# Metabolites in feces of healthy male C57BL/6J mice, positive-ion LC-MS

The samples come from untreated control mice in a colitis study. In that study, other mice were given dextran sulfate sodium (DSS) in their drinking water and dosed with the mucin-feeding gut bacterium Akkermansia muciniphila. The controls received normal water and a daily PBS gavage for 10 days before feces were collected. Extracts were profiled by untargeted reverse-phase liquid chromatography–mass spectrometry in positive ion mode, which favours amines, amino acids, lysophospholipids and other readily protonated compounds.

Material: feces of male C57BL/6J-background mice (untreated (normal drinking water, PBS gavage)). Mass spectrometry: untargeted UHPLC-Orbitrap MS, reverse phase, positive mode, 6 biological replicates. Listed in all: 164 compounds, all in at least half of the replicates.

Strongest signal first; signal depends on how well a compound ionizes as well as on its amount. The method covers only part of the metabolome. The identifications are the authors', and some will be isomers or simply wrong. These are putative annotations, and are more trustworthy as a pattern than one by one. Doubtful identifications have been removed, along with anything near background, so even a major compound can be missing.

Bilirubin; LPC 18:2; LPC 18:1; Leucine; Creatine; LPC 20:4; LPC 17:0; Tyrosine; LPE 18:1; FA 18:2; Protoporphyrin IX; Choline; Deoxycholic acid; LPC 16:0; beta-Muricholic acid; Valine; LPE 16:0; LPC O-16:0; Glutamic acid; LPC 22:6; Proline; Nicotinic acid; LPE 15:0; LPC 20:3.
Hypoxanthine; Glu-Leu; Urobilin; LPC 16:1; Putrescine; Methionine; PE 18:0_18:1; Citrulline; Phe-Glu; LPE 18:2; Tryptophan; Pantothenic acid; N-Acetylgalactosamine; Carnitine; PC 16:0_18:1; Inosine; CAR 18:1; Chenodeoxycholic acid; CAR 16:0; LPE 16:1; Urocanic acid; 12-Ketochenodeoxycholic acid; Lysine; Riboflavin.
Glu-Glu; Glu-Tyr; Adenosine; Glu-Met; Guanine; Gly-Glu; LPC 20:5; Tyr-Thr; Oleoyl ethanolamide; LPC 15:0; MG 16:0; Xanthosine; UMP; LPC O-18:0; Cer 18:1;O2/24:1; LPC 18:3; Uracil; N-Acetylneuraminic acid; Pyroglutamic acid; MG 18:2; Arachidonic acid; LPC 14:0; Thymine; Glycitein.
PC 18:0_22:6; Arginine; Alanine; Aspartic acid; Taurohyocholic acid; 7-Ketodeoxycholic acid; 10-Hydroxystearic acid; Oleamide; Homoserine; Ile-Pro; Creatinine; Trimethylamine; LPE 17:0; Hypotaurine; Uridine; Pyridoxamine; PC 16:0_18:2; 3-Hydroxybenzoic acid; Taurolithocholic acid; CAR 2:0; Stercobilin; Sphingosine; Leu-Val; Histidine.
Soyasapogenol B; 3-Hydroxyanthranilic acid; Taurocholic acid; 2'-Deoxyinosine; Docosahexaenoic acid; Gly-Leu; Palmitic acid; Lithocholic acid; Methionine sulfoxide; alpha-Tocopherol; LPE 20:4; AMP; Gly-Phe; Leu-Ala; Xanthurenic acid; Val-Val; Indole-3-carboxaldehyde; N-Acetylglutamic acid; Deoxyuridine; 4-Guanidinobutanoic acid; CAR 18:2; Tyr-Leu; Glutathione; Thr-Phe.
Orotic acid; 12-Ketodeoxycholic acid; Ursodeoxycholic acid; Glu-Trp; 5-Hydroxyindoleacetic acid; 9,10-DiHOME; Phenylacetylglycine; Ile-Ile; Gly-Tyr; Tyr-Trp; His-Trp; Phe-Val; CAR 18:0; N2,N2-Dimethylguanosine; Thr-Leu; Ala-Phe; Equol; Uric acid; N-Acetylleucine; Phe-Arg; Val-Phe; Nicotinamide; Phe-Gly; Enterolactone.
Kynurenine; Hippuric acid; Phe-Phe; Ornithine; N-Acetylalanine; Succinic acid; Leu-Phe; Ser-Leu; N6-Methyladenosine; His-Met; Leu-Thr; Deoxyadenosine; Ala-Tyr; 3-Methyl-2-oxobutanoic acid; Pro-Trp; PC 18:1_18:1; Indole-3-acetic acid; CAR 3:0; Kynurenic acid; 4-Pyridoxic acid.

Bilirubin ranks far above everything else, and its breakdown products urobilin and stercobilin are also detected, which reflects biliary excretion of heme-derived pigments into the gut. Below it come lysophosphatidylcholines and lysophosphatidylethanolamines, amino acids such as leucine and tyrosine, and bile acids including deoxycholic and beta-muricholic acid. Because ranking depends on how well each compound ionizes, positions in the list are not direct measures of relative amount.